## Targeted intracellular metabolites of the freshwater SAR11 LD12 strain LSUCC0530 (Candidatus Fonsibacter ubiquis)

LD12 (subclade IIIb) is the only freshwater lineage of SAR11, an abundant group of aquatic bacteria. LSUCC0530 is one of the first cultured LD12 isolates and was grown in a defined freshwater medium. Cells were harvested by filtration at late exponential phase and extracted with cold organic solvent. A targeted triple-quadrupole method measured a fixed panel of known metabolites against authentic standards.

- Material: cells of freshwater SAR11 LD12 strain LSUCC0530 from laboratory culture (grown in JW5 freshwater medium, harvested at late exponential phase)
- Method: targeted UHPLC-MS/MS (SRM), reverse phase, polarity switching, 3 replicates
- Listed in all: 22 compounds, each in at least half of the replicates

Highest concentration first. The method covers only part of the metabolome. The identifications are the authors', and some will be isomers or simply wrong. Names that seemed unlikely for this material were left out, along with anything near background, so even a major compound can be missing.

rank,compound
1,NAD+
2,AMP
3,S-Adenosylmethionine
4,IMP
5,Arginine
6,NADP+
7,UMP
8,Cytidine
9,Adenine
10,Thiamine monophosphate
11,Adenosine
12,S-Adenosylhomocysteine
13,Aspartic acid
14,Glutamic acid
15,Proline
16,Cysteine
17,3-Methyl-2-oxovaleric acid
18,Deoxycytidine
19,N-Acetylglutamic acid
20,Guanosine
21,Threonine
22,Ribose 5-phosphate

NAD+ and AMP lead the list, with S-adenosylmethionine and IMP next. This points to the nucleotide and cofactor pools as the largest among the compounds targeted. S-adenosylhomocysteine, the product of SAM-dependent methylation, and thiamine monophosphate are also detected, and arginine is the most prominent amino acid. Only a predefined panel was measured, so the ranking reflects that panel and not the whole metabolome.